Title: Small-molecule changes in Qingfengai (indica) rice grains between 28 and 42 days after flowering

Whole grains of the indica rice cultivar Qingfengai were collected from field-grown plants at 28 and 42 days after flowering. They were freeze-dried and profiled by reverse-phase liquid chromatography-mass spectrometry in positive ion mode. By 28 days grain filling and drying are largely complete, so this interval covers the mature, dormant grain.

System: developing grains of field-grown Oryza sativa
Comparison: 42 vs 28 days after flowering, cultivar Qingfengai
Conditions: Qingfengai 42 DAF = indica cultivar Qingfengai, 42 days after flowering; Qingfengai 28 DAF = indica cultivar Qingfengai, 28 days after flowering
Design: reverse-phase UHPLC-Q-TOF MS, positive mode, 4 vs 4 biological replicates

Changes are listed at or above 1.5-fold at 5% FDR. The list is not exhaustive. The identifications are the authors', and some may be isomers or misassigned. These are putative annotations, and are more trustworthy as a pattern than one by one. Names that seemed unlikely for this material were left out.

Of 54 compounds tested, 1 was higher and 4 lower in “Qingfengai 42 DAF” than in “Qingfengai 28 DAF”.

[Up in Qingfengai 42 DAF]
Carnitine | 1.6×, 4/4 agree

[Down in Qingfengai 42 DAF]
Tricin | 5.2×, 4/4 agree
Pyridoxine | 4.5×, 3/3 agree
Phytocassane C | 2.7×, 4/4 agree
Momilactone A | 1.8×, 4/4 agree

Few compounds passed the test for a difference between these two late stages. Tricin, a flavone typical of grasses, and pyridoxine (vitamin B6) are lower at 42 days, as are the phytoalexins phytocassane C and momilactone A, while carnitine is slightly higher.